# Negative-mode LC-MS metabolites in the trigeminal nucleus caudalis of control male Sprague-Dawley rats

The trigeminal nucleus caudalis is the brainstem relay that receives pain signals from the face and meninges and is central to migraine. It was dissected from untreated control male Sprague-Dawley rats and profiled by untargeted reversed-phase LC-MS in negative ionization mode.

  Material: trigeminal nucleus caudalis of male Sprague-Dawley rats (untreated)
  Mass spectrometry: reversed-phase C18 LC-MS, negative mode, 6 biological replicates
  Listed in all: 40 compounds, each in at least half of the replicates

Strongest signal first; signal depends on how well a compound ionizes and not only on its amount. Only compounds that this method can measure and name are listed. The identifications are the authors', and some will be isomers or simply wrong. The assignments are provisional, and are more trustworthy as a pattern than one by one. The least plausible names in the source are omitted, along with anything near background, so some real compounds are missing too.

| rank | name |
| --- | --- |
| 1 | Lactic acid |
| 2 | Arachidonic acid |
| 3 | N-Acetylaspartylglutamic acid |
| 4 | Aspartic acid |
| 5 | Inosine |
| 6 | Malic acid |
| 7 | Glutamic acid |
| 8 | Phosphate |
| 9 | Docosahexaenoic acid |
| 10 | N-Acetylaspartic acid |
| 11 | Pantothenic acid |
| 12 | FA 22:4 |
| 13 | Glutamine |
| 14 | Methionine |
| 15 | Fumaric acid |
| 16 | Serine |
| 17 | 2-Oxoglutaric acid |
| 18 | N-Acetylneuraminic acid |
| 19 | Proline |
| 20 | Xanthosine |
| 21 | 4'-Phosphopantothenic acid |
| 22 | Ascorbic acid |
| 23 | Citrulline |
| 24 | Uridine |
| 25 | Heptadecanoic acid |
| 26 | 3-Hydroxy-3-methylglutaric acid |
| 27 | Docosapentaenoic acid |
| 28 | Citric acid |
| 29 | Arginine |
| 30 | Glycerophosphoglycerol |
| 31 | LPE 22:6 |
| 32 | LPE 18:1 |
| 33 | CAR 12:0 |
| 34 | Glycerophosphoinositol |
| 35 | PG 16:0_18:1 |
| 36 | 3-Methoxy-4-hydroxyphenylglycol sulfate |
| 37 | NAD+ |
| 38 | UDP-N-acetylglucosamine |
| 39 | PE 18:0_22:6 |
| 40 | PE 18:0_20:4 |

Lactic acid dominates, and in brain tissue it rises quickly after death through glycolysis. The neuronal metabolites N-acetylaspartylglutamate and N-acetylaspartate are prominent, as are the excitatory amino acids glutamate and aspartate. Polyunsaturated fatty acids typical of neural membranes, arachidonic and docosahexaenoic acid, are also abundant.